Title: Mitochondrial phospholipids in Drosophila flight muscle overexpressing phosphatidylserine synthase

Phosphatidylserine synthase (PSS) makes phosphatidylserine in the endoplasmic reticulum. In this experiment it was overexpressed in fly flight muscle with the Mhc-GAL4 driver and compared with driver-only controls. Mitochondria were isolated from flight muscle five days after eclosion, and their phospholipids were profiled by negative-mode LC-MS. Mitochondria must import phosphatidylserine to make their own phosphatidylethanolamine by decarboxylation.

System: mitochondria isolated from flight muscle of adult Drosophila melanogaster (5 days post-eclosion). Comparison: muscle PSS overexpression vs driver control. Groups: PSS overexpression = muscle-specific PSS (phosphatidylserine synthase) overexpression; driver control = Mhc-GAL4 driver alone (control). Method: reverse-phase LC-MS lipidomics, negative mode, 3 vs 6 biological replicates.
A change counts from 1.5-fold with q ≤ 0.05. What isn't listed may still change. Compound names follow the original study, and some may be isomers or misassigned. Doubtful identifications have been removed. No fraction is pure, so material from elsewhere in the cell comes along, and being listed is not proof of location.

Of 80 compounds tested, 10 were higher and 5 lower in “PSS overexpression” than in “driver control”.

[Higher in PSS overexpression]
metabolite	fold	same direction in
PS 16:1_16:1	6.7×	3/3
PS 32:1	5.8×	3/3
PS 16:0_18:1	5.7×	3/3
PS 16:1_18:2	3.1×	3/3
PS 18:2_18:2	2.4×	3/3
PS 16:1_18:1	2.4×	3/3
PS 18:1_18:2	2.3×	3/3
PC 18:2_18:3	2×	3/3
PS 18:1_18:1	2×	3/3
PE 16:0_16:0	1.5×	3/3

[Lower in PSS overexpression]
compound	fold	same direction in
PE 16:0_17:0	6.1×	2/2
PE 16:0_17:1	3×	3/3
PE 17:0_18:1	2.7×	3/3
PG 16:0_17:1	2.4×	3/3
PE 15:0_16:1	1.6×	3/3

Almost every phosphatidylserine species detected in the mitochondrial fraction increases, several by about threefold or more, which fits more phosphatidylserine being made and reaching mitochondria. Most other phospholipids change little, and this extra phosphatidylserine is not matched by a general rise in phosphatidylethanolamine. All the decreases are in lipids with odd-numbered chains (17:0, 17:1, 15:0), mostly phosphatidylethanolamines.